Title: Glutathione disulfide (entries 1 to 236 of 473)

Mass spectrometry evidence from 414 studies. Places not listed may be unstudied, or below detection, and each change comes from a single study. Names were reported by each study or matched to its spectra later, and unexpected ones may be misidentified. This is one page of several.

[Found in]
liver (Mus musculus)	35 studies
blood serum (Mus musculus)	14 studies
heart (Mus musculus)	9 studies
brain (Mus musculus)	9 studies
blood (Homo sapiens)	6 studies
blood plasma (Mus musculus)	6 studies
hippocampus (Mus musculus)	6 studies
cultured cells (Escherichia coli)	5 studies
bone marrow-derived macrophages (Mus musculus)	5 studies
liver (Rattus norvegicus)	5 studies
RAW264.7 cells (Mus musculus)	4 studies
cultured cells (Schizosaccharomyces pombe)	4 studies
leaf (Arabidopsis thaliana)	3 studies
leaf (Arabidopsis thaliana with Pseudomonas syringae)	3 studies
MDA-MB-231 cells (Homo sapiens)	3 studies
A549 cells (Homo sapiens)	3 studies
red blood cells (Homo sapiens)	3 studies
bone marrow-derived dendritic cells (Mus musculus)	3 studies
longissimus dorsi muscle (Ovis aries)	3 studies
cultured cells (Saccharomyces cerevisiae)	3 studies
cultured cells (Salmonella enterica)	3 studies
leaf (Camellia sinensis)	2 studies
cultured cells (Chlamydomonas reinhardtii)	2 studies
intestinal contents (Cyprinus carpio)	2 studies
head (Drosophila melanogaster)	2 studies
liver (Eleutheronema tetradactylum)	2 studies
HepG2 cells (Homo sapiens)	2 studies
blood plasma (Homo sapiens)	2 studies
blood serum (Homo sapiens)	2 studies
U2OS cells (Homo sapiens)	2 studies
THP-1 cells (Homo sapiens)	2 studies
cultured cells (Klebsiella pneumoniae)	2 studies
cultured cells (Komagataella phaffii)	2 studies
intestinal contents (Larimichthys crocea)	2 studies
cultured cells (Microcystis aeruginosa)	2 studies
lung (Mus musculus)	2 studies
placenta (Mus musculus)	2 studies
stomach (Mus musculus)	2 studies
tumor-associated macrophages (Mus musculus)	2 studies
gastrocnemius muscle (Mus musculus)	2 studies
liver tumor (Mus musculus)	2 studies
cerebral cortex (Mus musculus)	2 studies
quadriceps muscle (Mus musculus)	2 studies
liver (Oncorhynchus mykiss)	2 studies
grain (Oryza sativa)	2 studies
esophagus (Rattus norvegicus)	2 studies
leaf (Solanum lycopersicum)	2 studies
leaf (Solanum tuberosum)	2 studies
heart (Sus scrofa)	2 studies
biceps femoris muscle (Sus scrofa)	2 studies
leaf (Vitis vinifera)	2 studies
cultured cells (Acidithiobacillus ferrooxidans)	1 study
salivary gland (Aedes aegypti)	1 study
skin (Ahaetulla prasina)	1 study
cultured cells (Alexandrium pacificum)	1 study
leaf (Amaranthus caudatus)	1 study
seed (Amaranthus caudatus)	1 study
seed (Amaranthus cruentus)	1 study
leaf (Amaranthus hypochondriacus)	1 study
seed (Amaranthus hypochondriacus)	1 study
forelimb (Ambystoma mexicanum)	1 study
skin (Anas platyrhynchos)	1 study
embryo (Anopheles gambiae)	1 study
hindgut (Apis mellifera)	1 study
hemolymph (Apis mellifera)	1 study
root (Arabidopsis thaliana)	1 study
cell suspension culture (Arabidopsis thaliana)	1 study
leaf (Arachis hypogaea)	1 study
mycelium (Aspergillus fumigatus)	1 study
cultured cells (Auxenochlorella pyrenoidosa)	1 study
leaf (Avena sativa)	1 study
grain (Avena sativa)	1 study
taproot (Beta vulgaris)	1 study
brain (Bombus terrestris)	1 study
hemolymph (Bombus terrestris)	1 study
whole organism (Bombyx mori)	1 study
liver (Bos grunniens)	1 study
jejunum (Bos grunniens)	1 study
jejunum (Bos grunniens with Escherichia coli)	1 study
jejunum (Bos grunniens with Escherichia coli with Pediococcus pentosaceus)	1 study
liver (Bos taurus)	1 study
rumen epithelium (Bos taurus)	1 study
MDBK cells (Bos taurus)	1 study
jejunal contents (Bos taurus)	1 study
guard cells (Brassica napus)	1 study
root (Brassica rapa)	1 study
L4/young adult (Caenorhabditis elegans)	1 study
young adult (Caenorhabditis elegans)	1 study
cultured cells (Candida albicans)	1 study
cultured cells (Candida glabrata)	1 study
inflorescence (Cannabis sativa)	1 study
skeletal muscle (Capra hircus)	1 study
testis (Capra hircus)	1 study
ovary (Capra hircus)	1 study
uterus (Capra hircus)	1 study
pericarp (Capsicum annuum)	1 study
seed (Capsicum annuum)	1 study
placenta (Capsicum annuum)	1 study
calyx (Capsicum annuum)	1 study
fruit stalk (Capsicum annuum)	1 study
shoot apical meristem (Carica papaya)	1 study
cultured cells (Caulobacter vibrioides)	1 study
cultured cells (Chaetoceros affinis)	1 study
seed (Chenopodium quinoa)	1 study
cultured cells (Chlorella)	1 study
cultured cells (Chlorella sp.)	1 study
cultured cells (Chromochloris zofingiensis)	1 study
fruit pith (Citrus reticulata)	1 study
pistil (Clematis)	1 study
sperm (Crassostrea gigas)	1 study
oocytes (Crassostrea gigas)	1 study
CHO cells (Cricetulus griseus)	1 study
root (Cucurbita pepo)	1 study
larva (Danio rerio)	1 study
intestine (Danio rerio)	1 study
mycelium (Diaporthe nobilis with Bacillus velezensis)	1 study
hemolymph (Drosophila melanogaster)	1 study
gut (Eisenia fetida)	1 study
brain (Eleutheronema tetradactylum)	1 study
intestine (Eleutheronema tetradactylum)	1 study
biofilm (Enterococcus faecalis)	1 study
epidermis (Epinephelus fuscoguttatus x Epinephelus lanceolatus)	1 study
hepatopancreas (Eriocheir sinensis)	1 study
cultured cells (Euglena gracilis)	1 study
fruit (Fragaria × ananassa)	1 study
mycelium (Fusarium oxysporum)	1 study
lung (Gallus gallus)	1 study
lung (Gallus gallus with Avian orthoavulavirus 1)	1 study
jejunal contents (Gallus gallus)	1 study
liver (Gallus gallus)	1 study
subcutaneous adipose tissue (Gallus gallus domesticus)	1 study
cultured cells (Gephyrocapsa oceanica)	1 study
leaf (Ginkgo biloba)	1 study
mycelium (Glomerella cingulata)	1 study
erythroblasts (Homo sapiens)	1 study
SiHa cells (Homo sapiens)	1 study
nasal cavity (Homo sapiens)	1 study
heart (Homo sapiens)	1 study
HONE-1 cells (Homo sapiens)	1 study
HL-60 cells (Homo sapiens)	1 study
T47D cells (Homo sapiens)	1 study
MT-4 cells (Homo sapiens)	1 study
myometrium (Homo sapiens)	1 study
HAP1 cells (Homo sapiens)	1 study
colorectal tumor (Homo sapiens)	1 study
vaginal secretion (Homo sapiens)	1 study
vagina (Homo sapiens)	1 study
HCT116 cells (Homo sapiens)	1 study
Huh7 cells (Homo sapiens)	1 study
H1792 cells (Homo sapiens)	1 study
colostrum (Homo sapiens)	1 study
endometrial cancer cells (Homo sapiens)	1 study
diabetic foot ulcer (Homo sapiens with Staphylococcus aureus)	1 study
THLE-2 cells (Homo sapiens)	1 study
RPTEC/TERT1 cells (Homo sapiens)	1 study
left atrial appendage (Homo sapiens)	1 study
urine (Homo sapiens)	1 study
monocytes (Homo sapiens)	1 study
CD14+ monocytes (Homo sapiens)	1 study
adipose tissue (Homo sapiens)	1 study
skin fibroblasts (Homo sapiens)	1 study
tear fluid (Homo sapiens)	1 study
A549 cells (Homo sapiens with Alphainfluenzavirus influenzae)	1 study
glioma cells (Homo sapiens)	1 study
pluripotent stem cells (Homo sapiens)	1 study
definitive endoderm (Homo sapiens)	1 study
Hep3B cells (Homo sapiens)	1 study
SH-SY5Y cells (Homo sapiens)	1 study
gastric cancer cell lines (Homo sapiens)	1 study
AGS cells (Homo sapiens with Helicobacter pylori)	1 study
AGS cells (Homo sapiens with Helicobacter pylori with Latilactobacillus sakei)	1 study
AGS cells (Homo sapiens)	1 study
corneal epithelial cells (Homo sapiens)	1 study
corneal epithelial cells (Homo sapiens with Panax notoginseng)	1 study
A2780/DDP cells (Homo sapiens)	1 study
breast (Homo sapiens)	1 study
bronchial epithelial lining fluid (Homo sapiens)	1 study
Ramos cells (Homo sapiens)	1 study
saliva (Homo sapiens)	1 study
B cells (Homo sapiens)	1 study
B cells (Homo sapiens with Human gammaherpesvirus 4)	1 study
breast milk (Homo sapiens)	1 study
PC-3M cells (Homo sapiens)	1 study
ciPTEC cells (Homo sapiens)	1 study
skin (Homo sapiens)	1 study
HEK293T cells (Homo sapiens)	1 study
patient-derived xenograft tumor (Homo sapiens with Mus musculus)	1 study
breast tumor (Homo sapiens)	1 study
sputum (Homo sapiens)	1 study
leukocytes (Homo sapiens)	1 study
HepaRG cells (Homo sapiens)	1 study
MIA PaCa-2 cells (Homo sapiens)	1 study
uterine fluid (Homo sapiens)	1 study
SCC13 cells (Homo sapiens)	1 study
MCF-7 cells (Homo sapiens)	1 study
ciPTEC-14.4 cells (Homo sapiens)	1 study
NCI-H295R cells (Homo sapiens)	1 study
activated T cells (Homo sapiens)	1 study
pancreatic islets (Homo sapiens)	1 study
glioblastoma xenograft (Homo sapiens with Mus musculus)	1 study
nasal mucus (Homo sapiens)	1 study
regulatory T cells (Homo sapiens)	1 study
ascending aorta (Homo sapiens)	1 study
colorectum (Homo sapiens)	1 study
OVCAR-8 cells (Homo sapiens)	1 study
786-O cells (Homo sapiens)	1 study
in vitro-differentiated adipocytes (Homo sapiens)	1 study
pancreas (Homo sapiens)	1 study
Panc 10.05 cells (Homo sapiens)	1 study
ISE6 cells (Ixodes scapularis)	1 study
ISE6 cells (Ixodes scapularis with Anaplasma phagocytophilum)	1 study
ISE6 cells (Ixodes scapularis with Borrelia burgdorferi)	1 study
ISE6 cells (Ixodes scapularis with Rickettsia buchneri)	1 study
leaf (Kandelia obovata)	1 study
shoot (Lavandula angustifolia)	1 study
promastigotes (Leishmania donovani)	1 study
bud (Lycium barbarum)	1 study
forewing (Lycorma delicatula)	1 study
anterior insular cortex (Macaca fascicularis)	1 study
parietal cortex (Macaca fascicularis)	1 study
primary visual cortex (Macaca fascicularis)	1 study
colon (Macaca fascicularis)	1 study
seed (Medicago truncatula)	1 study
cultured cells (Micromonas pusilla)	1 study
root (Monochasma savatieri)	1 study
glioblastoma (Mus musculus)	1 study
chondrocytes (Mus musculus)	1 study
duodenal contents (Mus musculus)	1 study
ileal contents (Mus musculus)	1 study
colon contents (Mus musculus)	1 study
sperm (Mus musculus)	1 study
hematopoietic stem cells (Mus musculus)	1 study
skin (Mus musculus)	1 study
blood (Mus musculus)	1 study
dorsal skin (Mus musculus)	1 study
C2C12 cells (Mus musculus)	1 study